**Metabolites detected by GC-MS in human iPSC-derived ventricular cardiomyocytes under glycaemic stress models**

Ventricular cardiomyocytes derived from human induced pluripotent stem cells were matured in a glucose-free, fatty-acid-supplemented medium. They were then exposed to one of three conditions: constant glucose, glucose alternating between high and low levels every 12 hours, or the vehicle medium alone. Both glucose conditions also contained endothelin-1 and cortisol to mimic a diabetic stress state. Cell extracts were derivatized and profiled by gas chromatography–mass spectrometry, and this list gives the compounds identified across all conditions together.

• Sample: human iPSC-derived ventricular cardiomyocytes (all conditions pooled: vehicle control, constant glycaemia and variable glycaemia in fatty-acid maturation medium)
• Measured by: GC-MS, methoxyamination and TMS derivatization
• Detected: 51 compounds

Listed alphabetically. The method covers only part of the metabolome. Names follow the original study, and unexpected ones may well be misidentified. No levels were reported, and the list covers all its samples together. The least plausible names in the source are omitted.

2-Hydroxyglutaric acid; 2-Phosphoglyceric acid; 3-Hydroxybutyric acid; 3-Phosphoglyceric acid; 4-Hydroxyproline; Alanine; Arachidonic acid; Asparagine; Aspartic acid; beta-Alanine; Citric acid; Creatinine; Cysteine; Dihydroxyacetone phosphate; Ethanolamine; Fumaric acid.
Glucose; Glutamic acid; Glyceric acid; Glycerol; Glycerol 3-phosphate; Glycine; Inositol; Isoleucine; Lactic acid; Leucine; Linoleic acid; Lysine; Malic acid; Methionine; Myristic acid; Oleic acid.
Palmitic acid; Palmitoleic acid; Pantothenic acid; Phenylalanine; Phosphate; Phosphoethanolamine; Proline; Putrescine; Pyroglutamic acid; Pyruvic acid; Serine; Stearic acid; Succinic acid; Taurine; Threonine; Tyrosine.
Uracil; Urea; Valine.

The identified compounds span glycolysis (2- and 3-phosphoglyceric acid, dihydroxyacetone phosphate, pyruvic and lactic acid), the TCA cycle (citric, succinic, fumaric and malic acid), amino acids and long-chain fatty acids. Several are supplied in the maturation medium, including taurine and linoleic and oleic acid, and creatinine forms spontaneously from the creatine the medium also contains. Their detection may therefore partly reflect uptake from the medium or carry-over.